**GC-MS metabolite profile of human intrahepatic biliary organoids from histologically normal pediatric liver**

Biliary organoids were grown from intrahepatic bile-duct cells isolated from histologically normal liver tissue of children. They serve as controls in a study of biliary atresia. Frozen organoids were extracted in cold methanol/water, then derivatized by methoximation and silylation before gas chromatography–mass spectrometry, which favours small polar metabolites such as sugars, amino acids, organic acids and fatty acids.

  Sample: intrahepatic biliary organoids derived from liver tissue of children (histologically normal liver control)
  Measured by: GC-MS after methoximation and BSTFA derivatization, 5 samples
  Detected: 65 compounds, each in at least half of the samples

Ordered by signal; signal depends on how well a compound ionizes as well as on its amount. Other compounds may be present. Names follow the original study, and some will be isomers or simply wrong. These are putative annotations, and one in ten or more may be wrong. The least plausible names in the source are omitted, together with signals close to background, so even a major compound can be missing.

  Glucose
  Alanine
  Pyroglutamic acid
  Isoleucine
  Leucine
  Valine
  Glycine
  Cholesterol
  Threonine
  myo-Inositol
  3-Aminoisobutyric acid
  Lactic acid
  Methionine
  Dihydrouracil
  Glycerol 3-phosphate
  MG 16:0
  Fumaric acid
  Vaccenic acid
  Ethanolamine
  Citrulline
  MG 18:0
  Cysteine
  Glycolic acid
  2-Aminobutyric acid
  Glycerol
  Oxalic acid
  Inositol 1-phosphate
  Putrescine
  Myristic acid
  Caprylic acid
  Methylmalonic acid
  beta-Alanine
  6-Phosphogluconic acid
  Ornithine
  Urea
  Fructose
  Glucose 1-phosphate
  Acetoacetic acid
  Phosphoethanolamine
  N-Acetylglucosamine
  Sorbitol
  Gluconic acid
  Serine
  alpha-Tocopherol
  Lauric acid
  2-Oxobutanoic acid
  Mannose 6-phosphate
  GABA
  Palmitoleic acid
  Glucose 6-phosphate
  Thymine
  Erythronic acid
  Glycerol 2-phosphate
  Glyceric acid
  Adenosine
  Ribose
  Succinic acid
  Pyrophosphate
  3-Methyl-2-oxovaleric acid
  Arachidic acid
  Asparagine
  Lignoceric acid
  Adenine
  FA 20:2
  Lathosterol

Glucose, alanine and the branched-chain amino acids lead the list, as expected for cells kept in nutrient-rich culture medium, and some of this signal may come from medium left with the organoids. Pyroglutamic acid is partly formed from glutamine and glutamate during derivatization, so its level overstates the free compound. Cholesterol, myo-inositol and monoacylglycerols are also prominent.